# Polar metabolites annotated in liver of male C57BL/6J mice by HILIC LC-MS/MS in positive ion mode

Livers were collected from male C57BL/6J mice aged 24 or 78 weeks, snap-frozen, and extracted with water and methanol/acetonitrile. The extracts were analysed by hydrophilic interaction chromatography coupled to tandem mass spectrometry. Peaks were annotated with a recursive approach that starts from library-matched seed metabolites and extends to their neighbours in a KEGG reaction network, using the similarity of their fragmentation spectra. The list covers both age groups together and gives no amounts.

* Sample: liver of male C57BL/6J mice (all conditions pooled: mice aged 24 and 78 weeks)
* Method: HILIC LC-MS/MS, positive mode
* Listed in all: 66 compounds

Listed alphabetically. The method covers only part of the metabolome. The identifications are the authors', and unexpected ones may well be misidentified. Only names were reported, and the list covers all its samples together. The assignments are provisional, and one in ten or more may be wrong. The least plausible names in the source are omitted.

* 3-Dehydrosphinganine or Sphingosine or Hexadecanal
* ADMA
* CAR 2:0
* CMP
* Creatine
* Cytidine
* Deoxyadenosine
* Deoxycytidine
* Dephospho-CoA
* Ergothioneine
* FAD
* FMN
* Fructose 6-phosphate or Fructose 2-phosphate
* Fructose 6-phosphate or Glucose 6-phosphate or Mannose 6-phosphate
* Fructose or Mannose or Glucose
* GDP-fucose
* GDP-glucose or GDP-mannose
* Glucosamine or Kanosamine or 1-Amino-1-deoxy-scyllo-inositol
* Glutamic acid
* Glutamine or Pyroglutamic acid
* Glutaraldehyde or Betaine
* Glutathione
* Glutathione disulfide
* Glycerol 3-phosphate
* Glycerophosphocholine
* Glycerophosphoethanolamine or cis-Aconitic acid or 4,5-Dihydroxyphthalic acid
* Glycerophosphoinositol or Glucosylglycerol 3-phosphate
* GMP
* Guanine
* Guanosine
* Hypotaurine
* IMP
* Inosine
* Isoleucine or Leucine or Alloisoleucine
* Methionine
* Methionine sulfoxide
* N-Acetylglucosamine 6-phosphate or N-Acetylglucosamine 1-phosphate or N-Acetylmannosamine 6-phosphate
* N-Acetylglucosamine or N-Acetylmannosamine or Theobromine
* N-Acetylneuraminic acid
* N-Formiminoglutamic acid or 2-Aminomuconic acid or 2-Oxopimelic acid
* N5-Ethylglutamine or N-Acetylornithine
* N6-Acetyllysine or N2-Acetyllysine
* Ophthalmic acid or Tabtoxin or Isotabtoxin
* Pantetheine 4'-phosphate
* Pantothenic acid
* Phenylalanine
* Phosphocholine
* Proline
* Pyroglutamic acid or Glutamic acid
* Riboflavin
* Ribose 5-phosphate or Ribulose 5-phosphate or Ribose 1-phosphate
* S-Adenosylhomocysteine
* Sedoheptulose 7-phosphate
* Serine
* SM
* Sphinganine
* Taurine
* Thiamine monophosphate
* Threonine or Homoserine
* Trimethylamine N-oxide
* Tryptophan
* UDP-galactose
* UDP-glucuronic acid
* UDP-N-acetylglucosamine or UDP-galactose
* UMP
* Xanthosine

The annotations centre on hydrophilic central metabolism: sugar phosphates, nucleotide sugars such as UDP-glucuronic acid and GDP-fucose, nucleosides and nucleotides, flavins (riboflavin, FMN, FAD), coenzyme A precursors, and the glutathione system, including glutathione disulfide and ophthalmic acid. Many entries list several isomers, because mass, retention time and fragmentation often cannot tell them apart. Liver holds blood, so some circulating metabolites may come partly from plasma.